## Plasma metabolites of early-pregnant rats with mifepristone-induced implantation dysfunction given Jiawei Shoutai pill or water (HILIC, positive ion mode)

Sprague-Dawley rats were mated and then gavaged each day from gestational day 1 to 6 with Jiawei Shoutai pill, a seven-herb formula used in Chinese reproductive medicine, or with water. All rats received the progesterone receptor antagonist mifepristone on day 4, which disrupts embryo implantation. Blood was drawn on day 6, one hour after the final dose, for untargeted LC-MS metabolomics.

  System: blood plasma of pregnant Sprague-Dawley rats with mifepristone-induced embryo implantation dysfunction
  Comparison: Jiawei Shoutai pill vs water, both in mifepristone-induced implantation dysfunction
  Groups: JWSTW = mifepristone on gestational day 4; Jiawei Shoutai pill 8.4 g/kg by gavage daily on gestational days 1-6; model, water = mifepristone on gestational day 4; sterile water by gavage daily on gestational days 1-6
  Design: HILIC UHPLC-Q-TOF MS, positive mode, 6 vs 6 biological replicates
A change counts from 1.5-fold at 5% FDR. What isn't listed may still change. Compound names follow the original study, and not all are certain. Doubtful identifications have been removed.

Of 69 compounds tested, 2 were higher and none lower in “JWSTW” than in “model, water”.

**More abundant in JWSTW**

| Metabolite | Fold change | q |
| --- | --- | --- |
| 5'-Methylthioadenosine | 2.1× | 0.007 |
| Pipecolic acid | 1.6× | 0.007 |

Two metabolites were higher with the herbal formula: 5'-methylthioadenosine, a by-product of polyamine synthesis, and pipecolic acid. Pipecolic acid is a lysine breakdown product but is also common in plants, so some of its increase may come from the herbs themselves rather than from the rat's metabolism.